== Amino acids and methionine-cycle metabolites in Navicula pelliculosa across vitamin B12 supply and light level ==

The diatom Navicula (Fistulifera) pelliculosa CCMP 543 was grown in a two-by-two design: cobalamin (vitamin B12) limited or replete, under low or saturating light. Cells were filtered in exponential phase and polar metabolites were measured by positive-mode HILIC mass spectrometry. Vitamin B12 is a cofactor for the cobalamin-dependent methionine synthase (MetH), which regenerates methionine in the cycle that supplies S-adenosylmethionine for methylation; this diatom also has a cobalamin-independent methionine synthase and so does not strictly require B12.

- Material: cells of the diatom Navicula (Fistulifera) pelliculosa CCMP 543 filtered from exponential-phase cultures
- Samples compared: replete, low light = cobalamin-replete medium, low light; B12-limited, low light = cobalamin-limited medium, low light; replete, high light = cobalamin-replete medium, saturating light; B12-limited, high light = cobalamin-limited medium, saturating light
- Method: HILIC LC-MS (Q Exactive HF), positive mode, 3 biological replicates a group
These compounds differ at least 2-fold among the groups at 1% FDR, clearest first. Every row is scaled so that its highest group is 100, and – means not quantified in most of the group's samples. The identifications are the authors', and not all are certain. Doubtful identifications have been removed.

molecule	replete, low light	B12-limited, low light	replete, high light	B12-limited, high light
Arginine	18	17	79	100
S-Adenosylhomocysteine	22	100	24	61
Asparagine	50	100	27	47
Histidine	46	100	29	62
Ornithine	60	100	36	49
Citrulline	78	100	37	91
Glutamine	57	44	66	100
Glutamic acid	48	100	47	74

Arginine is highest under saturating light whatever the B12 supply. S-adenosylhomocysteine, the by-product of S-adenosylmethionine-dependent methylation, peaks in B12-limited cells, most strongly under low light. Several other amino acids also peak in the B12-limited, low-light condition.